DG 14:0_16:1

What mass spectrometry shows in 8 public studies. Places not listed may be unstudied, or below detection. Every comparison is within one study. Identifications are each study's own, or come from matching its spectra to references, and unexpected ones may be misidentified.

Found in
• whole adult (Drosophila melanogaster)  1 study
• Huh7 cells (Homo sapiens)  1 study
• N/TERT-1 cells (Homo sapiens)  1 study
• EO771 cells (Mus musculus)  1 study
• cultured cells (Mycobacterium smegmatis)  1 study
• cultured cells (Mycolicibacterium smegmatis)  1 study
• backfat (Sus scrofa)  1 study
• blubber (Tursiops truncatus)  1 study

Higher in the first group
• palmitoleic acid (5 µM, 2 days) vs DMSO — mouse EO771 breast cancer cells — 2.6x (n=3)